Coniferin

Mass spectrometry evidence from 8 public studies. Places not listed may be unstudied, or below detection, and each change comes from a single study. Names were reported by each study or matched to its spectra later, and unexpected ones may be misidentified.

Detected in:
- root (Arabidopsis thaliana): 1 study
- needle (Cryptomeria fortunei): 1 study
- leaf (Ginkgo biloba): 1 study
- leaf (Populus deltoides): 1 study
- phloem (Populus deltoides): 1 study
- callus (Rhododendron bailiense): 1 study
- shoot (Secale cereale): 1 study
- bark (Ulmus parvifolia): 1 study
- seed (Ulmus parvifolia): 1 study

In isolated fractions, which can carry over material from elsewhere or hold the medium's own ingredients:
- root exudate, root exudates (Arabidopsis thaliana): 1 study

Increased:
- light (14 h light/10 h dark, 40 days) vs continuous darkness [seedling-derived callus of Rhododendron bailiense]: 1.6-fold (n=6)

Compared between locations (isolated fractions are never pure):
- phloem vs leaf, untreated trees [Populus deltoides]: 4.7-fold lower (n=3)